# Metabolites in liver of young male C57BL/6J mice on a regular AIN-93G diet (negative-mode LC-MS)

Liver was taken from young male C57BL/6J mice fed the standard AIN-93G purified diet ad libitum for two weeks, after a week of acclimatization and a 20-h fast. Metabolites were extracted in cold methanol/acetonitrile/water and profiled by untargeted reverse-phase LC-MS in negative ion mode. These animals served as the reference group in a study comparing high-fiber diets with restricted feeding.

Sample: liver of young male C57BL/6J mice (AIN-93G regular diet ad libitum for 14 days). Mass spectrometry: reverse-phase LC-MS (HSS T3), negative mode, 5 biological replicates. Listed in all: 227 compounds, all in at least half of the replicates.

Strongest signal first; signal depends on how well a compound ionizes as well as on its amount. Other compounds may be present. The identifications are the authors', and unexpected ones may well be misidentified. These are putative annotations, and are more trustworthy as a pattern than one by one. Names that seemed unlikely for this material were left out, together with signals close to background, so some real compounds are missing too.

| rank | molecule | seen in |
| --- | --- | --- |
| 1 | Taurocholic acid | 5/5 |
| 2 | Glutathione | 5/5 |
| 3 | Glutathione disulfide | 5/5 |
| 4 | UMP | 5/5 |
| 5 | Taurine | 5/5 |
| 6 | PI 18:0_20:4 | 5/5 |
| 7 | UDP-N-acetylglucosamine | 5/5 |
| 8 | N-Acetylglutamic acid | 5/5 |
| 9 | Glycerol 3-phosphate | 5/5 |
| 10 | LPC 16:0 | 5/5 |
| 11 | Succinic acid | 5/5 |
| 12 | GMP | 5/5 |
| 13 | Inosine | 5/5 |
| 14 | PC 16:0_22:6 | 5/5 |
| 15 | Cholesterol sulfate | 5/5 |
| 16 | Malic acid | 5/5 |
| 17 | Uridine | 5/5 |
| 18 | Adenosine | 5/5 |
| 19 | PE 16:0_22:6 | 5/5 |
| 20 | LPC 18:0 | 5/5 |
| 21 | UDP-glucuronic acid | 5/5 |
| 22 | ADP | 5/5 |
| 23 | Taurodeoxycholic acid | 5/5 |
| 24 | ADP-ribose | 5/5 |
| 25 | PE 18:0_20:4 | 5/5 |
| 26 | S-Adenosylhomocysteine | 5/5 |
| 27 | FAD | 5/5 |
| 28 | PS 18:0_20:4 | 5/5 |
| 29 | LPC 18:2 | 5/5 |
| 30 | UDP-glucose | 5/5 |
| 31 | Erythronic acid | 5/5 |
| 32 | PI 16:0_20:4 | 5/5 |
| 33 | Phosphate | 5/5 |
| 34 | PS 18:0_22:6 | 5/5 |
| 35 | PE 16:0_20:4 | 5/5 |
| 36 | Glycerophosphoglycerol | 5/5 |
| 37 | N-Glycolylneuraminic acid | 5/5 |
| 38 | Glutaric acid | 5/5 |
| 39 | PC 18:0_20:4 | 5/5 |
| 40 | PE 18:1_20:4 | 5/5 |
| 41 | LPI 18:0 | 5/5 |
| 42 | Ribose 5-phosphate | 5/5 |
| 43 | LPI 20:4 | 5/5 |
| 44 | LPC 20:4 | 5/5 |
| 45 | Dephospho-CoA | 5/5 |
| 46 | LPC 18:1 | 5/5 |
| 47 | Uric acid | 5/5 |
| 48 | LPE 16:0 | 5/5 |
| 49 | Glucose | 5/5 |
| 50 | PE 18:0_22:6 | 5/5 |
| 51 | Coenzyme A | 5/5 |
| 52 | LPE 18:0 | 5/5 |
| 53 | FA 20:4 | 5/5 |
| 54 | PE 18:1_22:6 | 5/5 |
| 55 | LPE 20:4 | 5/5 |
| 56 | Docosahexaenoic acid | 5/5 |
| 57 | Pantothenic acid | 5/5 |
| 58 | Xanthosine | 5/5 |
| 59 | LPE 22:6 | 5/5 |
| 60 | LPC 22:6 | 5/5 |
| 61 | PE 16:0_18:2 | 5/5 |
| 62 | SM 18:1;O2/16:0 | 5/5 |
| 63 | CMP | 5/5 |
| 64 | 2-Oxoadipic acid | 5/5 |
| 65 | CDP-ethanolamine | 5/5 |
| 66 | Hypoxanthine | 5/5 |
| 67 | LPE 18:1 | 5/5 |
| 68 | PE 18:1_18:2 | 5/5 |
| 69 | PC 18:0_18:1 | 5/5 |
| 70 | gamma-Glu-Cys | 5/5 |
| 71 | N-Acetylglucosamine 6-phosphate | 5/5 |
| 72 | Dehydroascorbic acid | 5/5 |
| 73 | PC 18:2_22:6 | 5/5 |
| 74 | Glycerophosphoinositol | 5/5 |
| 75 | LPI 16:0 | 5/5 |
| 76 | PE 18:0_18:2 | 5/5 |
| 77 | GABA | 5/5 |
| 78 | PC 18:1_22:6 | 5/5 |
| 79 | Aspartic acid | 5/5 |
| 80 | N-Lactoylleucine | 5/5 |
| 81 | FMN | 5/5 |
| 82 | N-Acetylmethionine | 5/5 |
| 83 | Cytidine | 5/5 |
| 84 | LPE 18:2 | 5/5 |
| 85 | LPS 18:0 | 5/5 |
| 86 | N-Acetyltaurine | 5/5 |
| 87 | LPC 16:1 | 5/5 |
| 88 | Allantoin | 5/5 |
| 89 | Glutarylcarnitine | 5/5 |
| 90 | NADH | 5/5 |
| 91 | Orotic acid | 5/5 |
| 92 | CDP-choline | 5/5 |
| 93 | PE 20:4/P-16:0 | 5/5 |
| 94 | gamma-Glu-Val | 5/5 |
| 95 | Cysteinesulfinic acid | 5/5 |
| 96 | Glucosamine 6-phosphate | 5/5 |
| 97 | LPC 17:0 | 5/5 |
| 98 | 4-Hydroxybenzoic acid | 5/5 |
| 99 | UDP | 5/5 |
| 100 | Carbamoylaspartic acid | 5/5 |
| 101 | Pyrophosphate | 5/5 |
| 102 | LPC 20:3 | 5/5 |
| 103 | Indoxyl sulfate | 5/5 |
| 104 | Cer 18:1;O2/16:0 | 5/5 |
| 105 | N-Lactoylvaline | 5/5 |
| 106 | Tryptophan | 5/5 |
| 107 | LPC 18:3 | 5/5 |
| 108 | Ergothioneine | 5/5 |
| 109 | PC 18:0_22:5 | 5/5 |
| 110 | Phenylalanine | 5/5 |
| 111 | Tyrosine | 5/5 |
| 112 | N-Acetylasparagine | 5/5 |
| 113 | Docosapentaenoic acid | 5/5 |
| 114 | N-Acetylphenylalanine | 5/5 |
| 115 | Glycerophosphoethanolamine | 5/5 |
| 116 | NADP+ | 5/5 |
| 117 | 4'-Phosphopantothenic acid | 5/5 |
| 118 | N-Lactoyl-phenylalanine | 5/5 |
| 119 | Riboflavin | 5/5 |
| 120 | PE P-16:0/22:6 | 5/5 |
| 121 | 3-Methyl-2-oxobutanoic acid | 5/5 |
| 122 | SM 34:2;O2 | 5/5 |
| 123 | 9-HODE | 5/5 |
| 124 | Indolelactic acid | 5/5 |
| 125 | N-Acetylhistidine | 5/5 |
| 126 | PE 18:0_20:3 | 5/5 |
| 127 | PE 20:4/P-18:0 | 5/5 |
| 128 | LPG 18:2 | 5/5 |
| 129 | 9,10-DiHOME | 5/5 |
| 130 | cis-Aconitic acid | 5/5 |
| 131 | SM 33:1;O2 | 5/5 |
| 132 | Acetyl-CoA | 5/5 |
| 133 | Linoleic acid | 5/5 |
| 134 | LPC O-16:0 | 5/5 |
| 135 | Pro-Asn | 5/5 |
| 136 | LPG 18:1 | 5/5 |
| 137 | LPC 20:5 | 5/5 |
| 138 | Thymidine | 5/5 |
| 139 | SM 18:1;O2/18:0 | 5/5 |
| 140 | PE 16:0_18:1 | 5/5 |
| 141 | Asparagine | 5/5 |
| 142 | PE 18:0_22:5 | 5/5 |
| 143 | Oleic acid | 5/5 |
| 144 | LPC 14:0 | 5/5 |
| 145 | LPE 20:1 | 5/5 |
| 146 | LPG 16:0 | 5/5 |
| 147 | Deoxyuridine | 5/5 |
| 148 | N-Acetyltryptophan | 5/5 |
| 149 | gamma-Glu-Phe | 5/5 |
| 150 | 4-Hydroxyphenylpyruvic acid | 5/5 |
| 151 | LPE 16:1 | 5/5 |
| 152 | LPE 22:5 | 5/5 |
| 153 | 5'-Methylthioadenosine | 5/5 |
| 154 | N-Lactoyltyrosine | 5/5 |
| 155 | Dihydroorotic acid | 5/5 |
| 156 | Ascorbic acid | 5/5 |
| 157 | Glycolic acid | 5/5 |
| 158 | Ile-Pro | 5/5 |
| 159 | LPC 15:0 | 5/5 |
| 160 | LPE 22:4 | 5/5 |
| 161 | Cer 18:1;O2/24:1 | 5/5 |
| 162 | Dihomo-gamma-linolenic acid | 5/5 |
| 163 | Palmitic acid | 5/5 |
| 164 | S-Lactoylglutathione | 5/5 |
| 165 | MG 18:1 | 5/5 |
| 166 | LPC 20:2 | 5/5 |
| 167 | Cer 18:1;O2/22:1 | 5/5 |
| 168 | Citrulline | 5/5 |
| 169 | N-Acetyltyrosine | 5/5 |
| 170 | LPE 17:0 | 5/5 |
| 171 | LPC 20:1 | 5/5 |
| 172 | p-Cresol sulfate | 5/5 |
| 173 | PE P-18:0_22:6 | 5/5 |
| 174 | Tauroursodeoxycholic acid | 5/5 |
| 175 | LPE 18:3 | 5/5 |
| 176 | GDP | 5/5 |
| 177 | Fumaric acid | 5/5 |
| 178 | Thymine | 5/5 |
| 179 | Val-Ile | 5/5 |
| 180 | Pro-Pro | 5/5 |
| 181 | LPI 18:1 | 5/5 |
| 182 | LPE 20:5 | 5/5 |
| 183 | CAR 4:0 | 5/5 |
| 184 | alpha-Linolenic acid | 5/5 |
| 185 | LPE 20:3 | 5/5 |
| 186 | 4-Pyridoxic acid | 5/5 |
| 187 | N6-Acetyllysine | 5/5 |
| 188 | LPC 22:4 | 5/5 |
| 189 | Deoxyinosine | 5/5 |
| 190 | PS 18:0_18:1 | 4/5 |
| 191 | Cys-Gly | 5/5 |
| 192 | Heme | 5/5 |
| 193 | Hypotaurine | 5/5 |
| 194 | Deoxyguanosine | 5/5 |
| 195 | N-Acetylarginine | 4/5 |
| 196 | Cysteine-glutathione disulfide | 4/5 |
| 197 | Stearoyl ethanolamide | 5/5 |
| 198 | Pyridoxal 5'-phosphate | 5/5 |
| 199 | 4-Hydroxyproline | 5/5 |
| 200 | LPI 18:2 | 5/5 |
| 201 | Hippuric acid | 5/5 |
| 202 | LPE P-18:0 | 5/5 |
| 203 | Phenylacetic acid | 5/5 |
| 204 | Ile-Ile | 5/5 |
| 205 | CAR 18:1 | 5/5 |
| 206 | CAR 16:0 | 5/5 |
| 207 | Phe-Phe | 5/5 |
| 208 | LPE P-18:1 | 5/5 |
| 209 | LPC O-18:0 | 4/5 |
| 210 | CAR 18:0 | 5/5 |
| 211 | Lysine | 5/5 |
| 212 | LPC P-16:0 | 5/5 |
| 213 | Nicotinic acid | 5/5 |
| 214 | S1P | 4/5 |
| 215 | 5-Methyltetrahydrofolic acid | 5/5 |
| 216 | dAMP | 5/5 |
| 217 | CAR 6:0 | 5/5 |
| 218 | 4-Guanidinobutanoic acid | 5/5 |
| 219 | Pro-Trp | 5/5 |
| 220 | CAR 18:2 | 4/5 |
| 221 | 5-Hydroxyindoleacetic acid | 5/5 |
| 222 | FA 20:2 | 4/5 |
| 223 | FA 20:1 | 4/5 |
| 224 | CAR 16:1 | 5/5 |
| 225 | Cer 18:1;O2/18:0 | 3/5 |
| 226 | Guanine | 5/5 |
| 227 | Phe-Thr | 5/5 |

Taurocholic acid ranks first, in keeping with the liver's role in conjugating bile acids, which in mice are mainly conjugated to taurine. Glutathione and its disulfide rank next, and nucleotide sugars such as UDP-N-acetylglucosamine, UDP-glucuronic acid and UDP-glucose are also prominent. Part of the glutathione disulfide can form by oxidation during extraction, and liver tissue retains some blood.